Lipids of mesenteric adipose tissue from adult female Small-tail Han sheep

Mesenteric fat lies in the mesentery alongside the intestines and drains into the portal circulation. It was collected from two-year-old female Small-tail Han sheep. Lipids were surveyed by untargeted reversed-phase LC-MS in negative-ion mode, in which triglycerides, the main stored lipid, are poorly detected.

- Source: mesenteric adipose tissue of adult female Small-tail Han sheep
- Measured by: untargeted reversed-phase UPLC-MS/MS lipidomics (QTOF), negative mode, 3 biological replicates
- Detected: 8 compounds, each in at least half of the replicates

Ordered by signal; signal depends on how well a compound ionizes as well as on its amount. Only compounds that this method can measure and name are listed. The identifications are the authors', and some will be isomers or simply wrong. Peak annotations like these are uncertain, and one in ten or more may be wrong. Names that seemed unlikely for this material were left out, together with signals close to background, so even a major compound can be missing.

- Oleic acid
- PE P-18:0_22:6
- PS 18:0_20:4
- Stearic acid
- 9,10-DiHOME
- Taurine
- Palmitic acid: seen in 2 of 3
- PE P-18:0/22:4: seen in 2 of 3

Free oleic acid is the most intense signal, followed by an ethanolamine plasmalogen carrying docosahexaenoic acid and a stearoyl-arachidonoyl phosphatidylserine. Free stearic acid ranks next, consistent with the saturated fat typical of ruminants.